# CAR 20:0

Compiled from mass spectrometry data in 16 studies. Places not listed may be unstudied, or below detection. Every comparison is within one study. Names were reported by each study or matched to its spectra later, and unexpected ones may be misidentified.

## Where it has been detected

- blood plasma (Homo sapiens) — 4 studies
- liver (Mus musculus) — 2 studies
- feces (Homo sapiens) — 1 study
- esophageal squamous cell carcinoma cells (Homo sapiens) — 1 study
- heart ventricle (Mus musculus) — 1 study
- lens fiber cells (Mus musculus) — 1 study
- skeletal muscle (Mus musculus) — 1 study
- blood serum (Mus musculus) — 1 study
- visceral white adipose tissue (Mus musculus) — 1 study
- embryonic stem cells (Mus musculus) — 1 study
- heart (Mus musculus) — 1 study
- heart left ventricle (Mus musculus) — 1 study
- cecal content (Rattus norvegicus) — 1 study
- liver (Rattus norvegicus) — 1 study
- heart (Sus scrofa) — 1 study